CAR 4:0;DC

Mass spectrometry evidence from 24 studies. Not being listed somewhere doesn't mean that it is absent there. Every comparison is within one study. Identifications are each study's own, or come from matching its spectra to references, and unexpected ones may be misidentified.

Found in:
• urine (Homo sapiens); 3 studies
• blood serum (Homo sapiens); 3 studies
• blood plasma (Homo sapiens); 3 studies
• feces (Homo sapiens); 2 studies
• gastrocnemius muscle (Mus musculus); 2 studies
• quadriceps muscle (Mus musculus); 2 studies
• colostrum (Homo sapiens); 1 study
• patient-derived xenograft tumor (Homo sapiens with Mus musculus); 1 study
• breast tumor (Homo sapiens); 1 study
• meconium (Homo sapiens); 1 study
• pancreas (Homo sapiens); 1 study
• lung (Mus musculus); 1 study
• liver (Mus musculus); 1 study
• skeletal muscle (Mus musculus); 1 study
• blood serum (Mus musculus); 1 study
• visceral white adipose tissue (Mus musculus); 1 study
• longissimus dorsi muscle (Ovis aries); 1 study
• blood serum (Sus scrofa); 1 study
• heart (Sus scrofa); 1 study

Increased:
• high-fat diet vs standard diet, wild type, in skeletal muscle of adult male C57BL/6J mice: 1.8-fold (n=5)
• high-fat diet vs standard diet, NQO1 transgenic, in skeletal muscle of adult male C57BL/6J mice: 1.6-fold (n=5)